# Negative-mode metabolites of the whole Lake Taihu planktonic community at noon versus 2:00

The whole particulate community (material retained on 0.7 µm glass-fibre filters) was sampled from the surface water of Lake Taihu during a Microcystis aeruginosa bloom. This comparison sets samples taken at 12:00, in full daylight, against samples taken at 2:00 at night. The diel cycle changes light, temperature and photosynthetic activity, and buoyancy-regulating cyanobacteria such as Microcystis also move up and down in the water column over the day.

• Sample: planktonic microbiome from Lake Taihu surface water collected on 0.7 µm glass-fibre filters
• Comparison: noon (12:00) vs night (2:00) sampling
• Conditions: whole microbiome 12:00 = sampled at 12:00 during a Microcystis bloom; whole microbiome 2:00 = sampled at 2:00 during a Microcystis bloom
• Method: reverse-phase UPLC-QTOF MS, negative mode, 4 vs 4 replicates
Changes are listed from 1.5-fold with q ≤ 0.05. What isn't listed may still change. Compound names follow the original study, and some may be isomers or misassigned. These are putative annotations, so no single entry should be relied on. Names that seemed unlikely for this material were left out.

Of 14 compounds tested, 5 were higher and 1 lower in “whole microbiome 12:00” than in “whole microbiome 2:00”.

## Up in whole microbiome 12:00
• Citric acid: 4.7×
• Glu-Ala: 3.3×
• 5'-Methylthioadenosine: 2.5×
• 2-Isopropylmalic acid: 2×
• Aspartic acid: 1.6×

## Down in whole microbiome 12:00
• Riboflavin: 2×

Citrate, the dipeptide Glu-Ala, 5'-methylthioadenosine and 2-isopropylmalate are higher at noon, and riboflavin is lower. Because a fixed water volume of a mixed community was sampled, the differences can reflect shifts in which organisms are present at the surface as well as changes in their metabolism.